Title: Metabolite changes with IDH1 overexpression in human nasopharyngeal carcinoma HONE-1 cells, positive-ion LC-MS

Stable HONE-1 nasopharyngeal carcinoma cells overexpressing wild-type IDH1 were compared with empty-vector cells, both exposed to saline vehicle for 36 hours. IDH1 produces α-ketoglutarate and NADPH in the cytosol. The study links it to nucleotide metabolism and to chemoresistance.

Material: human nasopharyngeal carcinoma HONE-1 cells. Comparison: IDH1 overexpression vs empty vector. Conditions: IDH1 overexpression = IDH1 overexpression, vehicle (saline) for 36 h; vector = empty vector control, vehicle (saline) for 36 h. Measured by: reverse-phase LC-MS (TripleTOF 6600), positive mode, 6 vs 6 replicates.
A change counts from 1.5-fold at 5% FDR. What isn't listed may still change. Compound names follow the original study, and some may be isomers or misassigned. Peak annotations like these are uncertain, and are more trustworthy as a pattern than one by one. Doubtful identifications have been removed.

Of 76 compounds compared, 6 were higher and 4 lower in “IDH1 overexpression” than in “vector”.

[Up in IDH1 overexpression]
PC 14:0_16:0: 4.2-fold, 6/6 agree, q=0.04; AMP: 2.8-fold, 6/6 agree, q=0.002; GMP: 2.5-fold, 6/6 agree, q=0.008; CAR 18:1: 2.3-fold, 6/6 agree, q=0.002; UMP: 1.6-fold, 6/6 agree, q=0.007; Alanine: 1.5-fold, 6/6 agree, q=0.003.

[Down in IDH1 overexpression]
Thr-Phe: 1.9-fold, 6/6 agree, q=0.01; LPC 22:6: 1.7-fold, 6/6 agree, q=0.003; Uridine: 1.6-fold, 6/6 agree, q=0.003; CAR 18:0: 1.5-fold, 6/6 agree, q=0.001.

The nucleotide monophosphates AMP, GMP and UMP are all higher with IDH1 overexpression, while uridine is lower. Each side is a single stable cell line, so clonal differences cannot be fully excluded.